Negative-mode metabolites in Kandelia obovata leaves, Fujian population at 8 °C

Kandelia obovata is a mangrove tree whose northward spread along the Chinese coast is limited by cold. Seedlings raised from hypocotyls collected in Quanzhou, Fujian, were grown in a common garden in Shanghai for about 19 months before entering an incubator cold-wave programme. This list covers the second mature leaf at the first, mildest stage (8 °C), measured by untargeted LC-MS in negative ion mode.

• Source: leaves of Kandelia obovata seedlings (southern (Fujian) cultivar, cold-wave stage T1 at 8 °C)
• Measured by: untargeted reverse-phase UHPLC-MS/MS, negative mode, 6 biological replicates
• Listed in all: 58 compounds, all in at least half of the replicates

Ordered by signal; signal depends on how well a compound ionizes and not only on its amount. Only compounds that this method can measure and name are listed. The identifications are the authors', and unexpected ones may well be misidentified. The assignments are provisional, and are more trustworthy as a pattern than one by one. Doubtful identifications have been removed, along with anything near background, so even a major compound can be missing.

| Rank | Metabolite |
| --- | --- |
| 1 | Kaempferol 3-O-rutinoside |
| 2 | Isoquercitrin |
| 3 | Trehalose |
| 4 | Galactinol |
| 5 | Quercitrin |
| 6 | Malic acid |
| 7 | Citric acid |
| 8 | Catechin |
| 9 | Chlorogenic acid |
| 10 | Succinic acid |
| 11 | LPC 16:0 |
| 12 | Pinitol |
| 13 | 1-O-Feruloyl-beta-D-glucose |
| 14 | Gallocatechin |
| 15 | Raffinose |
| 16 | 9,10,13-TriHOME |
| 17 | Gluconolactone |
| 18 | Glucaric acid |
| 19 | Pheophorbide A |
| 20 | Guanosine |
| 21 | LPI 18:2 |
| 22 | LPE 18:2 |
| 23 | Tryptophan |
| 24 | LPG 16:0 |
| 25 | Rhamnose |
| 26 | Gentisic acid |
| 27 | AMP |
| 28 | LPE 16:0 |
| 29 | Adenine |
| 30 | 4-Hydroxybenzoyl glucose |
| 31 | 4-p-Coumaroylquinic acid |
| 32 | Glyceric acid |
| 33 | Glutamic acid |
| 34 | 1-O-Caffeoylglucose |
| 35 | Pantothenic acid |
| 36 | Protocatechuic acid |
| 37 | Aspartic acid |
| 38 | 1-Caffeoyl-beta-D-glucose |
| 39 | NAD+ |
| 40 | Azelaic acid |
| 41 | LPE 18:3 |
| 42 | Abscisic acid |
| 43 | Ketoleucine |
| 44 | 5-p-Coumaroylquinic acid |
| 45 | S-Adenosylhomocysteine |
| 46 | Phaseic acid |
| 47 | Phenylalanine |
| 48 | Dihydrophaseic acid |
| 49 | Glutamine |
| 50 | Thr-Leu |
| 51 | LPG 18:1 |
| 52 | Glutathione disulfide |
| 53 | 3-Methyl-2-oxovaleric acid |
| 54 | 4-Hydroxybenzoic acid glucoside |
| 55 | Malonic acid |
| 56 | Galloyl glucose |
| 57 | Val-Leu |
| 58 | Xanthine |

Flavonol glycosides lead the list, kaempferol 3-O-rutinoside first and isoquercitrin second, followed by sugars and organic acids such as galactinol, malic and citric acid. The compound called trehalose cannot be told from other disaccharides such as sucrose by mass alone. Galactinol and raffinose belong to the raffinose-family oligosaccharide pathway, and pinitol is a cyclitol osmolyte common in salt-tolerant plants.